SM 18:1;O2/24:2

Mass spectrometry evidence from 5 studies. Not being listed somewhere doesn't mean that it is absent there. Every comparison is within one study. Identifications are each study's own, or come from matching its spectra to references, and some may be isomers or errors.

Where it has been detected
  blood serum (Homo sapiens)  1 study
  colon (Mus musculus)  1 study
  kidney (Mus musculus)  1 study
  liver (Mus musculus)  1 study
  bone marrow-derived megakaryocytes (Mus musculus)  1 study

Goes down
  colon tissue of mice | pre-IBD (high-fat diet plus antibiotics) vs healthy control | 1.9× (n=6)